Title: Xanthine (entries 1 to 208 of 624)

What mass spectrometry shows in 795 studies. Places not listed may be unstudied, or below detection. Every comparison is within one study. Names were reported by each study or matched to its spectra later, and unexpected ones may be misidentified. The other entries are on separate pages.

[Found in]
• feces (Mus musculus)	54 studies
• blood plasma (Homo sapiens)	42 studies
• blood serum (Homo sapiens)	41 studies
• feces (Homo sapiens)	41 studies
• blood serum (Mus musculus)	35 studies
• liver (Mus musculus)	29 studies
• urine (Homo sapiens)	14 studies
• cecal contents (Mus musculus)	11 studies
• rumen fluid (Bos taurus)	10 studies
• blood plasma (Mus musculus)	10 studies
• brain (Mus musculus)	10 studies
• colon contents (Mus musculus)	9 studies
• cultured cells (Escherichia coli)	7 studies
• heart (Mus musculus)	7 studies
• blood serum (Rattus norvegicus)	7 studies
• cecal contents (Gallus gallus)	6 studies
• blood (Homo sapiens)	6 studies
• colon (Mus musculus)	6 studies
• cecal contents (Rattus norvegicus)	6 studies
• intestinal contents (Mus musculus)	5 studies
• kidney (Mus musculus)	5 studies
• head (Drosophila melanogaster)	4 studies
• saliva (Homo sapiens)	4 studies
• hippocampus (Mus musculus)	4 studies
• blood serum (Ovis aries)	4 studies
• feces (Rattus norvegicus)	4 studies
• liver (Rattus norvegicus)	4 studies
• cerebrospinal fluid (Homo sapiens)	3 studies
• breast milk (Homo sapiens)	3 studies
• cultured cells (Klebsiella pneumoniae)	3 studies
• cerebral cortex (Mus musculus)	3 studies
• gastrocnemius muscle (Mus musculus)	3 studies
• bone marrow-derived macrophages (Mus musculus)	3 studies
• cultured cells (Saccharomyces cerevisiae)	3 studies
• blood serum (Sus scrofa)	3 studies
• blood plasma (Sus scrofa)	3 studies
• feces (Sus scrofa)	3 studies
• hindgut (Apis mellifera)	2 studies
• leaf (Arabidopsis thaliana)	2 studies
• leaf (Arabidopsis thaliana with Pseudomonas syringae)	2 studies
• cultured cells (Bacillus siamensis)	2 studies
• feces (Bos taurus)	2 studies
• blood plasma (Bos taurus)	2 studies
• rectal contents (Bos taurus)	2 studies
• blood serum (Bos taurus)	2 studies
• blood serum (Capra hircus)	2 studies
• cultured cells (Chlorella sp.)	2 studies
• intestinal contents (Cyprinus carpio)	2 studies
• larva (Danio rerio)	2 studies
• liver (Eleutheronema tetradactylum)	2 studies
• blood serum (Gallus gallus)	2 studies
• root (Glycine max)	2 studies
• HEK293 cells (Homo sapiens)	2 studies
• liver (Homo sapiens)	2 studies
• nasal lavage fluid (Homo sapiens)	2 studies
• seminal plasma (Homo sapiens)	2 studies
• A549 cells (Homo sapiens)	2 studies
• sputum (Homo sapiens)	2 studies
• red blood cells (Homo sapiens)	2 studies
• intestinal contents (Larimichthys crocea)	2 studies
• cultured cells (Microcystis aeruginosa)	2 studies
• lung (Mus musculus)	2 studies
• testis (Mus musculus)	2 studies
• tumor-associated macrophages (Mus musculus)	2 studies
• skeletal muscle (Mus musculus)	2 studies
• quadriceps muscle (Mus musculus)	2 studies
• leaf (Nicotiana tabacum)	2 studies
• liver (Oncorhynchus mykiss)	2 studies
• grain (Oryza sativa)	2 studies
• rumen fluid (Ovis aries)	2 studies
• longissimus dorsi muscle (Ovis aries)	2 studies
• esophagus (Rattus norvegicus)	2 studies
• cultured cells (Salmonella enterica)	2 studies
• cultured cells (Staphylococcus aureus)	2 studies
• heart (Sus scrofa)	2 studies
• milk (Sus scrofa)	2 studies
• bloodstream form (Trypanosoma brucei)	2 studies
• leaf (Vitis vinifera)	2 studies
• wine (Vitis vinifera)	2 studies
• rhizosphere soil (microbial community with Salix matsudana)	2 studies
• forest soil (microbial community)	2 studies
• cultured cells (Acidithiobacillus ferrooxidans)	1 study
• intestinal contents (Acrossocheilus fasciatus)	1 study
• salivary gland (Aedes aegypti)	1 study
• cultured cells (Aeromonas veronii)	1 study
• skin (Ahaetulla prasina)	1 study
• cultured cells (Alexandrium pacificum)	1 study
• leaf (Amaranthus caudatus)	1 study
• seed (Amaranthus caudatus)	1 study
• leaf (Amaranthus cruentus)	1 study
• seed (Amaranthus cruentus)	1 study
• leaf (Amaranthus hypochondriacus)	1 study
• seed (Amaranthus hypochondriacus)	1 study
• feces (Andrias davidianus)	1 study
• larva (Anisakis simplex)	1 study
• embryo (Anopheles gambiae)	1 study
• brain (Apis mellifera)	1 study
• abdomen (Apis mellifera)	1 study
• liver (Aquarana catesbeiana)	1 study
• whole plant (Arabidopsis thaliana)	1 study
• cell suspension culture (Arabidopsis thaliana)	1 study
• mycelium (Aspergillus fumigatus)	1 study
• polyp (Aurelia coerulea)	1 study
• polyp (Aurelia coerulea with Bacillus paramycoides)	1 study
• cultured cells (Auxenochlorella pyrenoidosa)	1 study
• leaf (Avena sativa)	1 study
• cultured cells (Bacteria)	1 study
• brain (Bombus terrestris)	1 study
• hemolymph (Bombus terrestris)	1 study
• midgut (Bombyx mori)	1 study
• whole organism (Bombyx mori)	1 study
• Malpighian tubules (Bombyx mori)	1 study
• whole larva (Bombyx mori)	1 study
• liver (Bos grunniens)	1 study
• rumen fluid (Bos grunniens)	1 study
• liver (Bos taurus)	1 study
• rumen epithelium (Bos taurus)	1 study
• milk (Bos taurus)	1 study
• MDBK cells (Bos taurus)	1 study
• kefir (Bos taurus)	1 study
• mammary gland (Bos taurus)	1 study
• mammary epithelial cells (Bos taurus)	1 study
• leaf (Camellia sinensis)	1 study
• milk (Camelus bactrianus)	1 study
• cultured cells (Candida albicans)	1 study
• cultured cells (Candida glabrata)	1 study
• ovary (Canis lupus familiaris)	1 study
• blood serum (Canis lupus familiaris)	1 study
• blood plasma (Canis lupus familiaris)	1 study
• inflorescence (Cannabis sativa)	1 study
• blood plasma (Capra hircus)	1 study
• skeletal muscle (Capra hircus)	1 study
• testis (Capra hircus)	1 study
• rectal contents (Capra hircus)	1 study
• rumen fluid (Capra hircus)	1 study
• feces (Capra hircus)	1 study
• ovary (Capra hircus)	1 study
• uterus (Capra hircus)	1 study
• feces (Cervus elaphus)	1 study
• antler tip mesenchyme (Cervus nippon)	1 study
• cultured cells (Chaetoceros affinis)	1 study
• cultured cells (Chlamydomonas reinhardtii)	1 study
• cultured cells (Chlorella)	1 study
• cultured cells (Chromochloris zofingiensis)	1 study
• fruit pith (Citrus reticulata)	1 study
• cultured cells (Comamonas testosteroni)	1 study
• visceral mass (Corbicula fluminea)	1 study
• cultured cells (Coscinodiscus granii)	1 study
• cultured cells (Coscinodiscus granii with Lagenisma coscinodisci)	1 study
• sperm (Crassostrea gigas)	1 study
• oocytes (Crassostrea gigas)	1 study
• root (Cucurbita pepo)	1 study
• hindgut (Cyprinus carpio)	1 study
• hindgut (Cyprinus carpio with Aeromonas hydrophila)	1 study
• mycelium (Cytospora chrysosperma)	1 study
• intestine (Danio rerio)	1 study
• mycelium (Diaporthe nobilis with Bacillus velezensis)	1 study
• tuber (Dioscorea polystachya)	1 study
• whole body (Drosophila melanogaster)	1 study
• hemolymph (Drosophila melanogaster)	1 study
• muscle (Drosophila melanogaster)	1 study
• third instar larva (Drosophila melanogaster)	1 study
• gut (Eisenia fetida)	1 study
• brain (Eleutheronema tetradactylum)	1 study
• intestine (Eleutheronema tetradactylum)	1 study
• biofilm (Enterococcus faecalis)	1 study
• blood plasma (Equus caballus)	1 study
• floral nectar (Eriobotrya japonica)	1 study
• honey (Eriobotrya japonica)	1 study
• hepatopancreas (Eriocheir sinensis)	1 study
• feces (Felis catus)	1 study
• root (Fragaria x ananassa)	1 study
• mycelium (Fusarium oxysporum)	1 study
• lung (Gallus gallus)	1 study
• lung (Gallus gallus with Avian orthoavulavirus 1)	1 study
• ileal contents (Gallus gallus)	1 study
• blood plasma (Gallus gallus)	1 study
• blood plasma (Gallus gallus with Mycoplasma synoviae)	1 study
• intestinal contents (Gallus gallus)	1 study
• seminal plasma (Gallus gallus)	1 study
• breast muscle (Gallus gallus)	1 study
• jejunal contents (Gallus gallus)	1 study
• feces (Gallus gallus)	1 study
• liver (Gallus gallus)	1 study
• subcutaneous adipose tissue (Gallus gallus domesticus)	1 study
• tuber (Gastrodia elata with Heyndrickxia coagulans)	1 study
• cultured cells (Gephyrocapsa oceanica)	1 study
• leaf (Ginkgo biloba)	1 study
• mycelium (Glomerella cingulata)	1 study
• hemolymph (Glossina morsitans morsitans)	1 study
• tempeh (Glycine max with Rhizopus sp.)	1 study
• cultured cells (Hannaella zeae)	1 study
• cultured cells (Helicobacter pylori)	1 study
• cultured cells (Heterosigma akashiwo)	1 study
• Ect1/E6E7 cells (Homo sapiens)	1 study
• HONE-1 cells (Homo sapiens)	1 study
• HL-60 cells (Homo sapiens)	1 study
• T47D cells (Homo sapiens)	1 study
• HCCLM3 cells (Homo sapiens)	1 study
• myometrium (Homo sapiens)	1 study
• colorectal tumor (Homo sapiens)	1 study
• carotid atherosclerotic plaque (Homo sapiens)	1 study
• NCI-H28 cells (Homo sapiens)	1 study
• bronchoalveolar lavage fluid (Homo sapiens with Mycoplasma pneumoniae)	1 study
• vaginal secretion (Homo sapiens)	1 study
• MDA-MB-231 cells (Homo sapiens)	1 study
• brain organoids (Homo sapiens)	1 study
• HCT116 cells (Homo sapiens)	1 study